== Metabolites detected in sorted mouse hematopoietic stem cells ==

Hematopoietic stem cells (CD48-CD150+ Lin-Sca-1+c-Kit+) were sorted from the bone marrow of mice carrying floxed Emp1 alleles, with or without Tie2-Cre-driven deletion, and snap-frozen for untargeted metabolomics. EMP1 is usually described as a plasma-membrane protein, but this study locates it in the ER, where it restrains ceramide synthase 2 and so limits the production of dihydroceramides. The list combines samples from both genotypes and records which compounds were identified, not how much of each was present.

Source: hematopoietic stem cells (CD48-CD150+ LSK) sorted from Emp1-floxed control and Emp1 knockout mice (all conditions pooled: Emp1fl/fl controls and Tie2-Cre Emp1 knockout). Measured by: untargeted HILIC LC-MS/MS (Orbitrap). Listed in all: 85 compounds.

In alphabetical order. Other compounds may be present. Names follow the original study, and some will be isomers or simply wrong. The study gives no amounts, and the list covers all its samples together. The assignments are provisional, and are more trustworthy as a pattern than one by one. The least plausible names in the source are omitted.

3-Methyl-2-oxovaleric acid; 9-HODE; Adenosine; Ala-Arg; Ala-Leu; Ala-Val; AMP; Arachidonic acid; Arginine; Aspartic acid; Betaine; CAR 16:0.
CAR 18:0; CAR 2:0; CAR 3:0; CAR 6:0; Carnitine; Cer 18:1;O2/24:1; Cholesterol; Cholesterol sulfate; Choline; Citric acid; CMP; Creatinine.
Docosahexaenoic acid; GlcCer 18:1;O2/16:0; Glutathione; Glutathione disulfide; Glycerophosphocholine; HexCer 18:1;O2/24:0; Histamine; Histidine; Hypoxanthine; Ile-Ile; Ile-Met; Ile-Tyr.
Lauric acid; Leu-Val; Leucine; LPC 16:0; LPC 18:1; LPC 18:2; LPC 20:4; LPC 22:6; LPC O-18:0; LPE 18:0; LPE 20:4; Lysine.
Met-Phe; Met-Val; Nicotinamide; PC 16:0_18:1; PC 16:0_22:5; PC 18:1_20:3; PC 18:2_20:4; PC O-18:1/20:4; PC P-16:0/16:0; PC P-18:0/16:0; PC P-18:1/16:0; PC P-18:1/18:0.
PE 16:0_18:2; PE 18:1_22:6; Phe-Ala; Phe-Gly; Phe-Ile; Phenylalanine; Phosphate; Phosphocholine; PS 18:0_20:3; PS 18:0_20:4; Pyroglutamic acid; Pyruvic acid.
SM 18:0;O2/18:0; SM 18:1;O2/20:0; SM 18:1;O2/22:0; SM 18:1;O2/24:1; Sphinganine; Taurine; Thr-Phe; Uracil; Uridine; Vaccenic acid; Val-Phe; Val-Tyr.
Val-Val.

Sphingolipid intermediates and products were identified, including sphinganine, a ceramide, hexosyl- and glucosylceramides and several sphingomyelins, alongside plasmalogen and diacyl phosphatidylcholines, lysophospholipids, carnitine and short- to long-chain acylcarnitines. Many short dipeptides were also annotated. Because the material was only tens of thousands of sorted cells, the list is likely limited to the more readily detected compounds.